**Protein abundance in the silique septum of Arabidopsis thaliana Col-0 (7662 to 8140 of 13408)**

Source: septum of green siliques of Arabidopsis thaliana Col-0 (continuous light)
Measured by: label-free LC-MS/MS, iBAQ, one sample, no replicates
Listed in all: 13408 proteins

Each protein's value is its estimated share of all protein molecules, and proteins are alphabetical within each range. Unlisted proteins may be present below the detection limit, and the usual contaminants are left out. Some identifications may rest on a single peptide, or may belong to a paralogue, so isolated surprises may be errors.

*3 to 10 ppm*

| Gene | Description |
| --- | --- |
| AAO1 | Indole-3-acetaldehyde oxidase |
| ABCI21 | ABC transporter I family member 21 |
| ACA9 | Calcium-transporting ATPase 9, plasma membrane-type |
| ADT1 | Arogenate dehydratase/prephenate dehydratase 1, chloroplastic |
| ADT4 | Arogenate dehydratase 4, chloroplastic |
| AGD14 | Probable ADP-ribosylation factor GTPase-activating protein AGD14 |
| AGD3 | ADP-ribosylation factor GTPase-activating protein AGD3 |
| AGL1 | Agamous-like MADS-box protein AGL1 |
| AGL5 | Agamous-like MADS-box protein AGL5 |
| AHASS2 | Acetolactate synthase small subunit 2, chloroplastic |
| AHL17 | AT-hook motif nuclear-localized protein 17 |
| AHL2 | AT-hook motif nuclear-localized protein 2 |
| AL4 | PHD finger protein ALFIN-LIKE 4 |
| ALA11 | Probable phospholipid-transporting ATPase 11 |
| ALB3L3 | ALBINO3-like protein 3, mitochondrial |
| ARAC1 | Rac-like GTP-binding protein ARAC1 |
| ARC5 | Dynamin-like protein ARC5 |
| ARPC3 | Actin-related protein 2/3 complex subunit 3 |
| ASK11 | SKP1-like protein 11 |
| At1g01350 | Zinc finger CCCH domain-containing protein 1 |
| At1g01440 | (thale cress) hypothetical protein |
| At1g02150 | Pentatricopeptide repeat-containing protein At1g02150 |
| At1g02360 | Glycoside hydrolase family 19 catalytic domain-containing protein |
| At1g03140 | Pre-mRNA-splicing factor 18 |
| At1g04000 | F21M11.6 protein |
| At1g04650 | Uncharacterized protein |
| At1g04990 | Zinc finger CCCH domain-containing protein 3 |
| At1g05070 | At1g05070/T7A14_6 |
| At1g09520 | (thale cress) hypothetical protein |
| At1g14390 | Probable LRR receptor-like serine/threonine-protein kinase At1g14390 |
| At1g14710 | (thale cress) hypothetical protein |
| At1g17490 | At1g17490/F1L3_4 |
| At1g19860 | Zinc finger CCCH domain-containing protein 6 |
| At1g22440 | Alcohol dehydrogenase-like 2 |
| At1g22930 | T-complex protein 11 |
| At1g23960 | UPF0725 protein At1g23960 |
| At1g24095 | T23E23.25 |
| At1g24735 | S-adenosyl-L-methionine-dependent methyltransferases superfamily protein |
| At1g29030 | Apoptosis inhibitory protein 5 (API5) |
| At1g30130 | At1g30130 |
| At1g33050 | Uncharacterized protein |
| At1g36980 | (thale cress) hypothetical protein |
| At1g50020 | F2J10.10 protein |
| AT1G50120 |  |
| At1g53120 | RNA-binding S4 domain-containing protein |
| At1g54530 | EF-hand domain-containing protein |
| At1g56385 | Plant self-incompatibility protein S1 family |
| At1g62150 | Mitochondrial transcription termination factor family protein |
| At1g64385 | At1g64385 |
| At1g68580 | Agenet and bromo-adjacent homology (BAH) domain-containing protein |
| At1g72800 | RNA-binding (RRM/RBD/RNP motifs) family protein |
| At1g73390 | At1g73390 |
| At1g73740 | Glycosyltransferase |
| At1g73920 | Partial AB-hydrolase lipase domain-containing protein |
| At1g76060 | Uncharacterized protein At1g76060 |
| At1g76440 | (thale cress) hypothetical protein |
| At1g78460 | (thale cress) hypothetical protein |
| At1g78490 | CYP708A3 |
| AT1G80620 |  |
| At2g06090 | S-protein homolog |
| At2g16405 | At2g16405 |
| At2g19340 | Uncharacterized protein At2g19340 |
| At2g20495 | Serine/Threonine-kinase |
| At2g22120 | RING-CH-type domain-containing protein |
| At2g25620 | Probable protein phosphatase 2C 22 |
| At2g25730 | Zinc finger FYVE domain protein |
| At2g35800 | EF-hand domain-containing protein |
| At2g36330 | CASP-like protein 4A3 |
| At2g40230 | (thale cress) hypothetical protein |
| At2g40860/At2g40870 | Protein kinase and PP2C-like domain-containing protein |
| At2g41900 | Zinc finger CCCH domain-containing protein 30 |
| At2g42975 | (thale cress) hypothetical protein |
| At2g43670 | Putative beta-1,3-glucanase, C terminal |
| At3g01325 | At3g01325 |
| AT3G01740 |  |
| At3g03320 | ASCH domain-containing protein |
| At3g04560 | F7O18.3 protein |
| At3g04950 | SEC-C motif protein |
| At3g05570 | At3g05570 |
| At3g09080 | Transducin/WD40 repeat-like superfamily protein |
| At3g09250 | Nuclear transport factor 2 (NTF2) family protein |
| At3g09470 | UNC93-like protein 3 |
| At3g09480 | Histone H2B.5 |
| At3g09570 | Lung seven transmembrane receptor family protein |
| AT3G10630 | Glycosyltransferase |
| At3g11150 | 2-oxoglutarate (2OG) and Fe(II)-dependent oxygenase superfamily protein |
| At3g11960 | Cleavage and polyadenylation specificity factor (CPSF) A subunit protein |
| AT3G11990 |  |
| AT3G14900 |  |
| At3g15770 | Gag1-like clamp domain-containing protein |
| At3g16560 | Probable protein phosphatase 2C 40 |
| At3g17365 | S-adenosyl-L-methionine-dependent methyltransferases superfamily protein |
| At3g17420 | Probable receptor-like protein kinase At3g17420 |
| At3g17670 | Uncharacterized protein |
| AT3G17750 |  |
| At3g19370 | (thale cress) hypothetical protein |
| At3g21390 | Mitochondrial thiamine diphosphate carrier 1 |
| At3g25840 | Protein kinase like protein |
| At3g26440 | AT3G26440 protein |
| AT3G26780 |  |
| At3g29130 | KxDL motif protein |
| At3g45310 | Thiol protease aleurain-like |
| At3g47490 | HNH endonuclease |
| At3g51090 | Coiled-coil 90B-like protein (DUF1640) |
| At3g51320 | Pentatricopeptide repeat-containing protein At3g51320 |
| AT3G57000 |  |
| At3g57910 | G-patch domain-containing protein |
| At3g59850 | (thale cress) hypothetical protein |
| At3g61520 | Pentatricopeptide repeat-containing protein At3g61520, mitochondrial |
| AT3G62860 |  |
| AT4G00800 |  |
| At4g01440 | WAT1-related protein At4g01440 |
| At4g03140 | Putative alcohol dehydrogenase |
| At4g11160 | Translation initiation factor IF-2, mitochondrial |
| At4g13261 | Prolamin-like domain-containing protein |
| At4g14368 | Regulator of chromosome condensation (RCC1) family protein |
| At4g18372 | Small nuclear ribonucleoprotein family protein |
| At4g20720 | GD3B |
| At4g24760 | Alpha/beta-Hydrolases superfamily protein |
| At4g25300 | SRG1-like protein |
| At4g27750 | ISI1 |
| At4g28450 | DDB1- and CUL4-associated factor 13 |
| At4g28740 | LOW PSII ACCUMULATION-like protein |
| At4g31350 | Core-2/I-branching beta-1,6-N-acetylglucosaminyltransferase family protein |
| At4g33110 | S-adenosyl-L-methionine-dependent methyltransferases superfamily protein |
| At4g33380 | Apple domain-containing protein |
| At4g35560 | Uncharacterized protein At4g35560 |
| At4g37440 | Uncharacterized protein At4g37440 |
| At4g37660 | AT4g37660/F19F18_150 |
| AT5G02710 |  |
| At5g03440 | (thale cress) hypothetical protein |
| At5g04047 | S-protein homolog |
| At5g04680 | Ankyrin repeat family protein |
| At5g07960 | Protein Asterix |
| At5g08440 | Transmembrane protein |
| At5g10900 | Serine/threonine-protein phosphatase 7 inactive homolog |
| At5g13310 | (thale cress) hypothetical protein |
| At5g13390 | NEF1 |
| At5g16010 | 3-oxo-5-alpha-steroid 4-dehydrogenase family protein |
| AT5G17930 |  |
| At5g18250 | Transmembrane protein |
| At5g18760 | At5g18760 |
| At5g18920 | CHCH domain-containing protein |
| At5g19100 | Eukaryotic aspartyl protease family protein |
| At5g19172 | Defensin-like protein 49 |
| At5g22390 | FAF domain-containing protein |
| At5g24840 | tRNA (guanine-N(7)-)-methyltransferase |
| At5g26700 | Probable germin-like protein subfamily 2 member 5 |
| At5g26800 | At5g26800 |
| At5g37590 | Tetratricopeptide repeat (TPR)-like superfamily protein |
| AT5G41960 |  |
| AT5G43140 |  |
| At5g43450 | 1-aminocyclopropane-1-carboxylate oxidase homolog 10 |
| At5g46030 | Transcription elongation factor 1 homolog |
| AT5G46870 |  |
| At5g48690 | UBA domain-containing protein |
| At5g49470 | non-specific serine/threonine protein kinase |
| At5g50970 | Transducin family protein / WD-40 repeat family protein |
| At5g51140 | RNA pseudouridine synthase 7 |
| At5g54240 | Uncharacterized protein At5g54240 |
| At5g54530 | Transmembrane protein |
| At5g56450 | Probable ADP,ATP carrier protein At5g56450 |
| At5g59480 | Putative ripening-related protein-like |
| At5g59500 | Uncharacterized protein At5g59500 |
| At5g60580 | (thale cress) hypothetical protein |
| At5g61250 | Heparanase-like protein 2 |
| At5g61540 | Probable isoaspartyl peptidase/L-asparaginase 3 |
| At5g62130 | Post-GPI attachment to proteins factor 3 |
| At5g65290 | LMBR1-like membrane protein |
| At5g66180 | SAM-dependent MTase RsmB/NOP-type domain-containing protein |
| ATG1B | Serine/threonine-protein kinase ATG1b |
| ATJ6 | Chaperone protein dnaJ 6 |
| B'BETA | Serine/threonine protein phosphatase 2A 57 kDa regulatory subunit B' beta isoform |
| B3GALT14 | Probable beta-1,3-galactosyltransferase 14 |
| BG3 | Probable glucan endo-1,3-beta-glucosidase BG3 |
| BG5 | Probable glucan endo-1,3-beta-glucosidase BG5 |
| CALS7 | Callose synthase 7 |
| CBSX6 | CBS domain-containing protein CBSX6 |
| CCME | Cytochrome c-type biogenesis protein CcmE homolog, mitochondrial |
| CCR4-3 | Carbon catabolite repressor protein 4 homolog 3 |
| CDKB1-1 | Cyclin-dependent kinase B1-1 |
| CDKD-2 | Cyclin-dependent kinase D-2 |
| CESA8 | Cellulose synthase A catalytic subunit 8 [UDP-forming] |
| CG1 | Zinc finger CCCH domain-containing protein 16 |
| CID9 | Polyadenylate-binding protein-interacting protein 9 |
| CKL5 | Casein kinase 1-like protein 5 |
| CKX1 | Cytokinin dehydrogenase 1 |
| CLPB4 | Chaperone protein ClpB4, mitochondrial |
| CLPC2 | Chaperone protein ClpC2, chloroplastic |
| CML41 | Probable calcium-binding protein CML41 |
| COR15A | Protein COLD-REGULATED 15A, chloroplastic |
| CPL2 | RNA polymerase II C-terminal domain phosphatase-like 2 |
| CRCK3 | Calmodulin-binding receptor-like cytoplasmic kinase 3 |
| CRP1 | Pentatricopeptide repeat-containing protein At5g42310, chloroplastic |
| CSLD3 | Cellulose synthase-like protein D3 |
| CSY5 | Citrate synthase 5, mitochondrial |
| CYP71B3 | Cytochrome P450 71B3 |
| CYP72A13 | Cytochrome P450 72A13 |
| CYP86A8 | Cytochrome P450 86A8 |
| DPBF3 | ABSCISIC ACID-INSENSITIVE 5-like protein 2 |
| DSPTP1B | Dual specificity protein phosphatase 1B |
| DTX21 | Protein DETOXIFICATION 21 |
| DUF6 | DUF724 domain-containing protein 6 |
| E2FB | Transcription factor E2FB |
| ECI1 | Enoyl-CoA delta isomerase 1, peroxisomal |
| EIF3B-2 |  |
| EIF4B3 | Eukaryotic translation initiation factor 4B3 |
| ELI5 | Phenylacetaldehyde synthase |
| emb1974 |  |
| EZA1 | Histone-lysine N-methyltransferase EZA1 |
| FAD7 | sn-2 acyl-lipid omega-3 desaturase (ferredoxin), chloroplastic |
| FAS1 | Chromatin assembly factor 1 subunit FAS1 |
| FBP1 | Folate-binding protein 1 |
| FIP2 | FH protein interacting protein FIP2 |
| FOX3 | Berberine bridge enzyme-like 5 |
| GET1 | Protein GET1 |
| GG2 | Guanine nucleotide-binding protein subunit gamma 2 |
| GID1A | Gibberellin receptor GID1A |
| GLUTRBP | Glutamyl-tRNA reductase-binding protein, chloroplastic |
| GLX2-1 | Hydroxyacylglutathione hydrolase 1, mitochondrial |
| GSTF7 | Glutathione S-transferase F7 |
| GTF2H2 | General transcription factor IIH subunit 2 |
| GULLO1 | Probable L-gulonolactone oxidase 1 |
| GWD2 | Alpha-glucan water dikinase 2 |
| HAG3 | Elongator complex protein 3 |
| HIPP34 | Heavy metal-associated isoprenylated plant protein 34 |
| HVA22I | HVA22-like protein i |
| IQD2 | Protein IQ-DOMAIN 2 |
| KCS11 | 3-ketoacyl-CoA synthase 11 |
| KCS20 | 3-ketoacyl-CoA synthase 20 |
| KIN13A | Kinesin-like protein KIN-13A |
| KIN17 | KIN17-like protein |
| LBD40 | LOB domain-containing protein 40 |
| LCV1 | Protein LIKE COV 1 |
| LOH1 | Ceramide synthase LOH1 |
| MAN7 | Mannan endo-1,4-beta-mannosidase 7 |
| MBD2 | Methyl-CpG-binding domain-containing protein 2 |
| MEB1 | Membrane protein of ER body 1 |
| MED15A | Mediator of RNA polymerase II transcription subunit 15a |
| MED17 | Mediator of RNA polymerase II transcription subunit 17 |
| MED22B | Mediator of RNA polymerase II transcription subunit 22b |
| MEE4 | NADH dehydrogenase [ubiquinone] 1 alpha subcomplex subunit 13-A |
| MGP4 | UDP-D-xylose:L-fucose alpha-1,3-D-xylosyltransferase MGP4 |
| MINE1 | Cell division topological specificity factor homolog, chloroplastic |
| ML2 | Protein MEI2-like 2 |
| MON1 | Vacuolar fusion protein MON1 homolog |
| MT3 | Metallothionein-like protein 3 |
| MYB24 | Transcription factor MYB24 |
| NAC055 | NAC domain-containing protein 55 |
| NANMT1 | Nicotinate N-methyltransferase 1 |
| NLP1 | Protein NLP1 |
| NRAMP2 | Metal transporter Nramp2 |
| NRP2 | NAP1-related protein 2 |
| OFUT16 | O-fucosyltransferase 16 |
| OFUT31 | O-fucosyltransferase 31 |
| OSCA1.3 | Hyperosmolality-gated Ca2+ permeable channel 1.3 |
| PBL18 | Probable serine/threonine-protein kinase PBL18 |
| PCH1 | Protein PHOTOPERIODIC CONTROL OF HYPOCOTYL 1 |
| PCMP-E10 | Pentatricopeptide repeat-containing protein At1g62260, mitochondrial |
| PCO5 | Plant cysteine oxidase 5 |
| PDP2 | PWWP domain-containing protein 2 |
| PDS5D | Sister chromatid cohesion protein PDS5 homolog D |
| PHYL1.1 | Phytolongin Phyl1.1 |
| PILS2 | Protein PIN-LIKES 2 |
| PILS3 | Protein PIN-LIKES 3 |
| PILS6 | Protein PIN-LIKES 6 |
| PIR | Protein PIR |
| PME33 | Probable pectinesterase/pectinesterase inhibitor 33 |
| PNSB4 | Photosynthetic NDH subunit of subcomplex B 4, chloroplastic |
| POLD1 | DNA polymerase delta catalytic subunit |
| POT8 | Potassium transporter 8 |
| PP2C46 | Probable protein phosphatase 2C 46 |
| PRA1A1 | PRA1 family protein A1 |
| PRP40C | Pre-mRNA-processing protein 40C |
| PSKR1 | Phytosulfokine receptor 1 |
| PUB38 | U-box domain-containing protein 38 |
| PUX9 | Plant UBX domain-containing protein 9 |
| RBP1 | RNA-binding protein 1 |
| RH17 | DEAD-box ATP-dependent RNA helicase 17 |
| RLP44 | Receptor-like protein 44 |
| RLP57 | Receptor-like protein 57 |
| RPL13AC | Large ribosomal subunit protein uL13x |
| RPN5B | 26S proteasome non-ATPase regulatory subunit 12 homolog B |
| rpoC1 | DNA-directed RNA polymerase subunit beta' |
| rpoC2 | DNA-directed RNA polymerase subunit beta'' |
| RRP4 | Exosome complex component RRP4 homolog |
| RSA1 | Protein SHORT ROOT IN SALT MEDIUM 1 |
| SAC5 | Phosphoinositide phosphatase SAC5 |
| SCL14 | Scarecrow-like protein 14 |
| SCPL10 | Serine carboxypeptidase-like 10 |
| SD18 | Receptor-like serine/threonine-protein kinase SD1-8 |
| SIS |  |
| SLAH2 | S-type anion channel SLAH2 |
| SMP2 | Pre-mRNA-splicing factor SLU7-B |
| SPH7 | S-protein homolog 7 |
| SPPL1 | Signal peptide peptidase-like 1 |
| SQE5 | Squalene epoxidase 5 |
| SRK2E | Serine/threonine-protein kinase SRK2E |
| SYP42 | Syntaxin-42 |
| SYT4 | Synaptotagmin-4 |
| TAF15 | Transcription initiation factor TFIID subunit 15 |
| TBL18 | Protein trichome birefringence-like 18 |
| TERC | Thylakoid membrane protein TERC, chloroplastic |
| TOL4 | TOM1-like protein 4 |
| TON2 | Probable serine/threonine-protein phosphatase 2A regulatory subunit B'' subunit TON2 |
| TOPP4 | Serine/threonine-protein phosphatase PP1 isozyme 4 |
| TOUSLED | Serine/threonine-protein kinase TOUSLED |
| TPPJ | Probable trehalose-phosphate phosphatase J |
| TYW1 | S-adenosyl-L-methionine-dependent tRNA 4-demethylwyosine synthase |
| UBA2B | UBP1-associated protein 2B |
| UGT71B2 | UDP-glycosyltransferase 71B2 |
| UGT91A1 | UDP-glycosyltransferase 91A1 |
| VIL2 | VIN3-like protein 2 |
| WRKY18 | WRKY transcription factor 18 |
| XTH10 | Probable xyloglucan endotransglucosylase/hydrolase protein 10 |
| XTH28 | Probable xyloglucan endotransglucosylase/hydrolase protein 28 |
| YAO | U3 snoRNP-associated protein-like YAO |

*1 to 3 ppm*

| Symbol | Protein name |
| --- | --- |
| ABCA1 | ABC transporter A family member 1 |
| AHK4 | Histidine kinase 4 |
| At1g03440 | Leucine-rich repeat (LRR) family protein |
| At1g04985 | (thale cress) hypothetical protein |
| At1g05205 | Hexokinase-1 protein |
| At1g05430 | Uncharacterized protein At1g05430 |
| At1g08050 | T6D22.13 |
| At1g10140 | At1g10140 |
| At1g12150 | WEB family protein At1g12150 |
| At1g13360 | Uncharacterized protein |
| At1g14300 | Protein HGH1 homolog |
| At1g15410 | Uncharacterized protein At1g15410 |
| At1g21010 | (thale cress) hypothetical protein |
| At1g23670 | OBP32pep protein, putative (DUF220) |
| At1g23950 | UPF0725 protein At1g23950 |
| At1g26470 | Uncharacterized protein At1g26470 |
| At1g53440 | Probable LRR receptor-like serine/threonine-protein kinase At1g53440 |
| At1g58060 | DExH-box ATP-dependent RNA helicase DExH7, chloroplastic |
| AT1G61990 |  |
| At1g62620 | Flavin-containing monooxygenase FMO GS-OX-like 3 |
| At1g67600 | Acid phosphatase/vanadium-dependent haloperoxidase-related protein |
| At1g68160 | At1g68160 |
| At1g72190 | D-isomer specific 2-hydroxyacid dehydrogenase family protein |
| At1g72740 | Telomere repeat-binding factor 5 |
| At1g74280 | Alpha/beta-Hydrolases superfamily protein |
| At1g74530 | At1g74530 |
| At2g11000 | Uncharacterized protein At2g11000 |
| At2g18850 | Uncharacterized protein At2g18850 |
| At2g20440 | Ypt/Rab-GAP domain of gyp1p superfamily protein |
| At2g28580 | Transmembrane protein, putative (DUF247) |
| At2g28720 | Histone H2B.3 |
| At2g29900 | Presenilin-like protein At2g29900 |
| At2g37160 | Uncharacterized protein At2g37160 |
| At2g41200 | Uncharacterized protein At2g41200 |
| At2g44230 | At2g44230/F4I1.4 |
| At2g44970 | Uncharacterized protein At2g44970 |
| At2g45260 | Myosin-4 protein (DUF641) |
| At3g01430 | NHL domain protein |
| At3g02300 | (thale cress) hypothetical protein |
| At3g03650 | AT3G03650 protein |
| At3g03940 | Putative casein kinase |
| At3g07190 | Endoplasmic reticulum transmembrane protein |
| At3g09800 | Coatomer subunit zeta-2 |
| At3g13990 | GBF-interacting protein 1 N-terminal domain-containing protein |
| At3g15350 | AT3g15350/K7L4_15 |
| At3g16220 | Uncharacterized protein At3g16220 |
| At3g17080 | S-protein homolog |
| At3g20080 | CYP705A15 |
| At3g26990 | At3g26990 |
| At3g44220 | (thale cress) hypothetical protein |
| At3g47940 | (thale cress) hypothetical protein |
| At3g54085 | At3g54082 |
| At3g56510 | RRM domain-containing protein |
| At3g61210 | (thale cress) hypothetical protein |
| At4g03130 | BRCT domain-containing DNA repair protein |
| At4g08330 | Uncharacterized protein At4g08330, chloroplastic |
| AT4G14840 |  |
| At4g19185 | WAT1-related protein At4g19185 |
| At4g26450 | Uncharacterized protein At4g26450 |
| At4g32750 | (thale cress) hypothetical protein |
| At4g33140 | AT4g33140/F4I10_70 |
| At4g35240 | DNA-directed RNA polymerase subunit beta, putative (DUF630 and DUF632) |
| At4g36180 | Probable LRR receptor-like serine/threonine-protein kinase At4g36180 |
| AT4G36980 |  |
| At4g38062 | Uncharacterized protein At4g38062 |
| At5g01710 | Methyltransferase |
| AT5G10700 |  |
| At5g11640 | Thioredoxin superfamily protein |
| At5g16930 | AAA+ ATPase domain-containing protein |
| At5g19473 | RPM1-interacting protein 4 (RIN4) family protein |
| At5g20180 | Ribosomal protein |
| AT5G23950 |  |
| AT5G37420 |  |
| AT5G43460 |  |
| At5g48840 | Pantoate--beta-alanine ligase |
| At5g49400 | (thale cress) hypothetical protein |
| At5g57370 | U4/U6.U5 small nuclear ribonucleoprotein 27kDa protein domain-containing protein |
| At5g58880 | LRR protein |
| At5g59540 | 1-aminocyclopropane-1-carboxylate oxidase homolog 12 |
| At5g59610 | Uncharacterized protein At5g59610 |
| At5g66470 | GTPase ERA-like, chloroplastic |
| ATC401 | Pentatricopeptide repeat-containing protein At5g21222 |
| ATG2 | Autophagy-related protein 2 |
| ATN1 |  |
| ATSAR1 |  |
| BI-1 | Bax inhibitor 1 |
| BRCC36B |  |
| BRIX1-2 | Ribosome biogenesis protein BRX1 homolog 2 |
| CAF1-7 | Probable CCR4-associated factor 1 homolog 7 |
| CHER1 | Choline transporter protein 1 |
| CIPK12 | CBL-interacting serine/threonine-protein kinase 12 |
| CPK4 | Calcium-dependent protein kinase 4 |
| CSTF77 | Cleavage stimulation factor subunit 77 |
| CYCH1-1 | Cyclin-H1-1 |
| CYP21-2 | Peptidyl-prolyl cis-trans isomerase CYP21-2 |
| CYP63 | Peptidyl-prolyl cis-trans isomerase CYP63 |
| CYP705A5 | Cytochrome P450 705A5 |
| CYP96A1 |  |
| DI19-1 | Protein DEHYDRATION-INDUCED 19 |
| DIR2 | Dirigent protein 2 |
| DPB2 | DNA polymerase epsilon subunit B |
| ELF4 | Protein EARLY FLOWERING 4 |
| ERD6 | Sugar transporter ERD6 |
| EXO84C | Exocyst complex component EXO84C |
| FAR5 | Probable fatty acyl-CoA reductase 5 |
| FPP4 | Filament-like plant protein 4 |
| FTA | Protein farnesyltransferase/geranylgeranyltransferase type-1 subunit alpha |
| GA2 | Ent-kaur-16-ene synthase, chloroplastic |
| GK3 | Guanylate kinase 3, chloroplastic |
| GT7 | Putative glycosyltransferase 7 |
| HSFB2A | Heat stress transcription factor B-2a |
| IDH3 | Isocitrate dehydrogenase [NAD] regulatory subunit 3, mitochondrial |
| JAL5 | Jacalin-related lectin 5 |
| KAPP | Protein phosphatase 2C 70 |
| KOR2 | Endoglucanase 7 |
| MHK | Serine/threonine-protein kinase MHK |
| MRS2-3 | Magnesium transporter MRS2-3 |
| MYC2 | Transcription factor MYC2 |
| NAT1 | Nucleobase-ascorbate transporter 1 |
| NLE1 | Notchless protein homolog |
| OCT1 | Mitochondrial intermediate peptidase, mitochondrial |
| OSB3 | Protein OSB3, chloroplastic/mitochondrial |
| PAM71-HL | Protein PAM71-homolog, chloroplastic |
| PAP15 | Purple acid phosphatase 15 |
| PCMP-H66 | Pentatricopeptide repeat-containing protein At2g15690, mitochondrial |
| PHE1 | MADS-box transcription factor PHERES 1 |
| PHL | Protein PHYTOCHROME-DEPENDENT LATE-FLOWERING |
| PHL3 | Protein PHR1-LIKE 3 |
| PHYL1.2 | Phytolongin Phyl1.2 |
| PIP5K8 | Phosphatidylinositol 4-phosphate 5-kinase 8 |
| PLDALPHA3 | Phospholipase D alpha 3 |
| POLD2 | DNA polymerase delta small subunit |
| PREP2 | Presequence protease 2, chloroplastic/mitochondrial |
| PRK4 | Pollen receptor-like kinase 4 |
| PTAC14 | Protein PLASTID TRANSCRIPTIONALLY ACTIVE 14 |
| PUB14 | U-box domain-containing protein 14 |
| RFK1 | Probable LRR receptor-like serine/threonine-protein kinase At1g29720 |
| RH41 | DEAD-box ATP-dependent RNA helicase 41 |
| RH46 | DEAD-box ATP-dependent RNA helicase 46 |
| RIBF2 | FAD synthetase 2, chloroplastic |
| RID1 | Pre-mRNA-splicing factor ATP-dependent RNA helicase DEAH10 |
| RPI2 | Probable ribose-5-phosphate isomerase 2 |
| RRP44A | Exosome complex exonuclease RRP44 homolog A |
| RUS6 | Protein root UVB sensitive 6 |
| SCL1 | Scarecrow-like protein 1 |
| SOBIR1 | Leucine-rich repeat receptor-like serine/threonine/tyrosine-protein kinase SOBIR1 |
| SPL12 | Squamosa promoter-binding-like protein 12 |
| SPPL4 | Signal peptide peptidase-like 4 |
| SRF7 | Protein STRUBBELIG-RECEPTOR FAMILY 7 |
| SRK2I | Serine/threonine-protein kinase SRK2I |
| SUMM2 | Disease resistance protein SUMM2 |
| SWI3D | SWI/SNF complex subunit SWI3D |
| TBL45 | Protein trichome birefringence-like 45 |
| TIFY10A | Protein TIFY 10A |
| TPS24 | Beta-myrcene/(E)-beta-ocimene synthase 2, chloroplastic |
| TPST | Protein-tyrosine sulfotransferase |
| TT9 | Protein TRANSPARENT TESTA 9 |
| VOZ2 | Transcription factor VOZ2 |
| VPS60-2 | Vacuolar protein sorting-associated protein 60.2 |
| WIP3 | WPP domain-interacting protein 3 |
| XI-1 | Myosin-5 |
| XTH8 | Probable xyloglucan endotransglucosylase/hydrolase protein 8 |